TG 16:1_18:2_18:2

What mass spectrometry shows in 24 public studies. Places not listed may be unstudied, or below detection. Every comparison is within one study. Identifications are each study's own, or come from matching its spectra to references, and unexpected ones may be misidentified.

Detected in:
liver (Mus musculus) [5 studies]
blood plasma (Mus musculus) [3 studies]
heart (Mus musculus) [3 studies]
skin (Mus musculus) [2 studies]
whole organism (Aphis gossypii) [1 study]
kidney marrow (Danio rerio) [1 study]
colorectal tumor (Homo sapiens) [1 study]
gingiva (Homo sapiens) [1 study]
corpus callosum (Homo sapiens) [1 study]
skin wound (Mus musculus) [1 study]
colon (Mus musculus) [1 study]
milk (Mus musculus) [1 study]
kidney (Mus musculus) [1 study]
backfat (Sus scrofa) [1 study]
liver (Sus scrofa) [1 study]
larva (Tenebrio molitor) [1 study]

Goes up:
backfat of finishing pigs; 30% DDGS diet vs control diet: 1.6× (n=6)